**Semi-polar metabolites annotated in whole grains of soft winter wheat (Triticum aestivum)**

Whole grains from eight soft winter wheat cultivars, grown in one randomized field trial in Germany, were milled, freeze-dried and extracted with aqueous ethanol. The extracts were profiled by reversed-phase liquid chromatography with quadrupole time-of-flight mass spectrometry in both ionization modes. Compounds were annotated from accurate mass and fragmentation spectra, with reference standards where available. The list covers all cultivars together and gives no amounts.

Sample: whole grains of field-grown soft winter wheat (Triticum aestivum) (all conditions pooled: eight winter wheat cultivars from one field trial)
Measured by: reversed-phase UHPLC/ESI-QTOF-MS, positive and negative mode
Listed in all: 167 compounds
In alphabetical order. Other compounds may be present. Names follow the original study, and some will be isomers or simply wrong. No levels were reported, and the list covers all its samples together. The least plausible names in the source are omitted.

2,3,4-Trihydroxybutanoic acid
2,6-Dimethoxyhydroquinone O-dihexoside
2,6-Dimethoxyhydroquinone O-hexoside sulfate
2,6-Dimethoxyhydroquinone O-trihexoside
2,7-Dihydroxy-1,4-benzoxazin-3-one 2-O-dihexoside
2-Isopropylmalic acid
3,4-Dihydroxybenzaldehyde
4-Guanidinobutanoic acid
4-Hydroxybenzaldehyde
4-Hydroxybenzoic acid
5'-Methylthioadenosine
Acetyl(3,4-dimethoxycinnamoyl)spermine
Acetylferuloylspermine
Adenosine
AMP
Apigenin C-hexoside-C-hexoside
Apigenin C-pentoside-C-hexoside
Apigenin C-pentoside-C-hexoside-O-(5-hydroxyferuloyl)
Apigenin C-pentoside-C-hexoside-O-feruloyl
Apigenin C-pentoside-C-hexoside-O-hexoside
Apigenin C-pentoside-C-hexoside-O-sinapoyl
Apigenin C-pentoside-C-hexoside-O-syringoyl
Apigenin C-pentoside-C-hexoside-O-vanilloyl
Apigenin C-pentoside-C-pentoside
Apigenin O-dihexoside-O-deoxyhexoside
Arginine
Asparagine
Aspartic acid
Azelaic acid
Betaine
Caffeic acid
Caffeoyl(3,4-dimethoxycinnamoyl)spermine
Caffeoylferuloylspermidine
Caffeoylferuloylspermine
Choline
Chrysoeriol C-pentoside-C-hexoside
Chrysoeriol O-dihexoside-O-deoxyhexoside
Chrysoeriol O-hexoside-O-deoxyhexoside
Citric acid or Isocitric acid
Coumaric acid
Coumaroyl(3,4-dimethoxycinnamoyl)spermine
Coumaroylcaffeoylspermidine
Coumaroylferuloylspermidine
Coumaroylferuloylspermine
Deoxyadenosine
Deoxyguanosine
DIBOA dihexoside
DIBOA hexoside
Dicoumaroylspermidine
Didehydroferulic acid
Diferulic acid
Diferuloylspermidine
Diferuloylspermine
DIMBOA dihexoside
Disaccharide
Esculetin
Ferulic acid
Ferulic acid O-dipentoside
Feruloyl(3,4-dimethoxycinnamoyl)spermine
Feruloylputrescine
Feruloylspermidine
G(5-8)S(4-O-8)G
G(8-O-4)S(8-8)S(4-O-8)G
gamma-Glu-Phe
gamma-Glu-Trp
Glutamic acid
Glutamine
Glutathione
Glutathione disulfide
Glycerophosphocholine
Guanosine
HBOA 2-O-dihexoside
Hexaric acid
Hexaric acid methyl ester
Hexonic acid
Hexonic acid methyl ester
Hydroquinone O-trihexoside
Hydroxymatairesinol
Hydroxymatairesinol O-hexoside
Hydroxymethoxymatairesinol
Hydroxymethoxymatairesinol O-hexoside
Hydroxypipecolic acid hexoside
Hypoxanthine
Inosine
Isoleucine
Kaempferol O-hexoside-O-deoxyhexoside
Kynurenic acid
Kynurenic acid hexoside
Leucine
Leucine betaine or Isoleucine betaine
Lumichrome
Luteolin C-pentoside-C-hexoside
Luteolin O-hexoside-O-hexoside
Lysine
Malic acid
Methionine
Methoxyhydroquinone O-dihexoside
Methoxyhydroquinone O-trihexoside
Methyladenosine
Methylguanosine
N,N-Dimethylleucine or N,N-Dimethylisoleucine
N,N-Dimethylvaline
N-Coumaroylhydroxyputrescine
N-Feruloylhydroxyputrescine
N-Methylproline
N1-Coumaroyl-3-hydroxyagmatine
N1-Coumaroyl-3-oxoagmatine
N1-Coumaroylagmatine
N1-Feruloyl-3-hydroxyagmatine
N1-Feruloylagmatine
N1-Feruloyldehydroagmatine
N1-Sinapoylagmatine
N1-Sinapoyldehydroagmatine
N6,N6,N6-Trimethyllysine
Narcissin
Nicotinic acid
Nicotinic acid riboside
p-Coumaroylputrescine
Pantothenic acid
Pantothenic acid O-hexoside
Pentasaccharide
Pentonic acid
Phenylalanine
Phosphocholine
Proline
Protocatechuic acid
Pyridoxine O-hexoside
Pyroglutamic acid
Pyrosaccharopine
Quinic acid
Rutin
S(8-8)G(4-O-8)G or G(8-O-4)S(8-8)G
S(8-8)S(4-O-8)G
S(8-8)S(4-O-8)S
Salicylic acid
Scopoletin
Sred(8-8)S O-hexoside
Stachydrine
Suberic acid
Succinic acid
Syringaldehyde
Syringaresinol
Syringaresinol O-hexoside
Syringetin O-dihexoside-O-deoxyhexoside
Syringetin O-hexoside-O-deoxyhexoside
Syringic acid
Tetrasaccharide
Thiamine
Thymidine
Tricin
Tricin O-dihexoside
Tricin O-dihexoside-O-deoxyhexoside
Tricin O-hexoside-O-deoxyhexoside
Trigonelline
Trisaccharide
Tryptophan
Tryptophan hexoside
Tyrosine
Tyrosine hexoside
Uric acid
Uridine
Valine
Valine betaine
Vanillic acid
Vanillin
Xanthine
Xanthosine

Much of the list consists of specialised phenolics typical of cereal grain: hydroquinone and methoxyhydroquinone glycosides, hydroxycinnamic acid amides of agmatine, putrescine, spermidine and spermine, apigenin and tricin glycosides (many of them C-glycosides), benzoxazinoid glycosides such as DIBOA and DIMBOA hexosides, and lignans such as syringaresinol and hydroxymatairesinol. Sugar moieties are mostly given only by class (hexoside, pentoside, deoxyhexoside), and some entries, such as citric or isocitric acid, leave isomers unresolved.